== TG 16:0_18:0_18:0 ==

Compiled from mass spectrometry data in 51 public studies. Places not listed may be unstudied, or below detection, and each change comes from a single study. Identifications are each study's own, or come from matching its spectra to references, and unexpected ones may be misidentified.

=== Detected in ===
* blood plasma (Homo sapiens); 5 studies
* liver (Mus musculus); 4 studies
* blood serum (Homo sapiens); 3 studies
* blood plasma (Mus musculus); 3 studies
* heart (Mus musculus); 3 studies
* shoot (Arabidopsis thaliana); 1 study
* coelomic fluid (Azumapecten farreri); 1 study
* BmN cells (Bombyx mori); 1 study
* lung (Canis lupus familiaris); 1 study
* lung (Canis lupus familiaris with Toxocara canis); 1 study
* HCT116 cells (Homo sapiens); 1 study
* iPSC-derived brain organoids (Homo sapiens); 1 study
* LIM1215 cells (Homo sapiens); 1 study
* NCI-H460 cells (Homo sapiens); 1 study
* HEC-1-B cells (Homo sapiens); 1 study
* breast milk (Homo sapiens); 1 study
* tear fluid (Homo sapiens); 1 study
* gingiva (Homo sapiens); 1 study
* HepG2 cells (Homo sapiens); 1 study
* corpus callosum (Homo sapiens); 1 study
* PANC-1 cells (Homo sapiens); 1 study
* SW1990 cells (Homo sapiens); 1 study
* gastrocnemius muscle (Mus musculus); 1 study
* skin wound (Mus musculus); 1 study
* skin (Mus musculus); 1 study
* tear fluid (Mus musculus); 1 study
* colon (Mus musculus); 1 study
* C2C12 cells (Mus musculus); 1 study
* hepatocytes (Mus musculus); 1 study
* milk (Mus musculus); 1 study
* renal proximal tubule cells (Mus musculus); 1 study
* brain (Mus musculus); 1 study
* kidney (Mus musculus); 1 study
* testis (Mus musculus); 1 study
* retina (Mus musculus); 1 study
* cultured cells (Mycolicibacterium smegmatis); 1 study
* skeletal muscle satellite cells (Ovis aries); 1 study
* cultured cells (Saccharomyces cerevisiae); 1 study
* liver (Sus scrofa); 1 study
* larva (Tenebrio molitor); 1 study

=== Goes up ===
* FH-deficient RCC vs no-tumor controls [human blood plasma]: 1.9-fold (n=10)
* HSV-1 infection (18 h) vs mock [GM-CSF bone marrow-derived dendritic cells from C57BL/6J mice]: 1.6-fold (n=5)
* palmitate (0.25 mM, 24 h) vs untreated [human HepG2 hepatoma cells]: 2.2-fold (n=3)
* methionine-choline deficient diet vs control diet [liver of mice]: 22-fold (n=6)

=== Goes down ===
* ECI2 overexpression vs negative control vector [human HCT116 colorectal cancer cells]: 2.1-fold (n=3)
* tunicamycin (100 ng/ml) vs DMSO, ire1a ire1b double mutant [shoots of 14-day-old Arabidopsis thaliana seedlings grown in vitro]: 2-fold (n=6)
* dry eye disease vs healthy [human tear fluid collected on Schirmer strips]: 1.6-fold (n=3)